== Metabolites in human HepG2 liver cancer cells after 12 h of metformin in glucose-free medium ==

HepG2 hepatocellular carcinoma cells were kept in glucose-free medium with or without 2.5 mM metformin for 12 h, and their extracts were profiled by GC-MS. Metformin, an antidiabetic biguanide, inhibits mitochondrial respiratory complex I and at this dose slows growth without killing the cells. Removing glucose means the cells must rely on other fuels such as glutamine.

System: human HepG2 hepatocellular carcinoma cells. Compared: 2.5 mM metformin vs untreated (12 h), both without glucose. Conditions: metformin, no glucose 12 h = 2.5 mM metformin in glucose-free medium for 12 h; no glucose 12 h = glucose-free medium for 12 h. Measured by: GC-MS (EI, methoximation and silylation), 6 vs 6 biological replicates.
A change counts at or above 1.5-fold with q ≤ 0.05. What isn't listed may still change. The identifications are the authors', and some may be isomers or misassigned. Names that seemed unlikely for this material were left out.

Of 30 compounds compared, 1 was higher and 5 lower in “metformin, no glucose 12 h” than in “no glucose 12 h”.

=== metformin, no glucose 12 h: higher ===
* Hypoxanthine  4×

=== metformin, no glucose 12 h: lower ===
* Aspartic acid  8.2×
* Citric acid  5.6×
* Malic acid  5×
* AMP  2.5×
* Pantothenic acid  2.1×

Aspartic acid, citric acid and malic acid fall with metformin. Lower aspartate and tricarboxylic acid cycle intermediates are the pattern expected when mitochondrial respiration is restricted. Hypoxanthine, a purine breakdown product, rises.